Annotated phenolic metabolites in dried Blanchetia heterotricha leaves

Leaves of Blanchetia heterotricha, a Brazilian member of the daisy family, were dried and extracted with aqueous ethanol. The extract was defatted with hexane and profiled by UHPLC high-resolution mass spectrometry. It was one of many Asteraceae extracts tested for inhibition of Leishmania major dihydroorotate dehydrogenase, an enzyme of pyrimidine synthesis. Only a limited panel of annotated compounds is covered.

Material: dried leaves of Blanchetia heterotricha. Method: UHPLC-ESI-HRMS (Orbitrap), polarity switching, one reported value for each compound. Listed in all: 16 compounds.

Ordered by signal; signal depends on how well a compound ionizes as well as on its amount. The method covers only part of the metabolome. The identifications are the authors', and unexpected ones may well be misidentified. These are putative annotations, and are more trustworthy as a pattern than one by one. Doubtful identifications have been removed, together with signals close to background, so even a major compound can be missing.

Isorhamnetin
1,5-Dicaffeoylquinic acid
Luteolin
3,5-Dicaffeoylquinic acid
Quercetin
Hispidulin
Quinic acid
4,5-Dicaffeoylquinic acid
Apigenin
Cryptochlorogenic acid
Kaempferol
Astragalin
Coumaric acid
Apigenin 7-glucoside
Spiraeoside
Ferulic acid

Free flavonoid aglycones are among the strongest signals, led by isorhamnetin and luteolin, with quercetin and hispidulin lower down. Dicaffeoylquinic acids remain prominent.